Gln-Asn

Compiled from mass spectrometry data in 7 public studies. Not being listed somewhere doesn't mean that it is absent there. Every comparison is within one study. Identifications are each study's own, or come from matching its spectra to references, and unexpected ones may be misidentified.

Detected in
  fruiting body (Auricularia heimuer): 1 study
  cecal contents (Gallus gallus): 1 study
  jejunal contents (Gallus gallus): 1 study
  liver (Rattus norvegicus): 1 study

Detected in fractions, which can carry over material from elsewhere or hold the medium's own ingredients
  cell suspension culture, soluble fraction (Arabidopsis thaliana): 1 study
  cultured cells, culture medium (Enterococcus faecium): 1 study
  cultured cells, culture medium (Limosilactobacillus fermentum): 1 study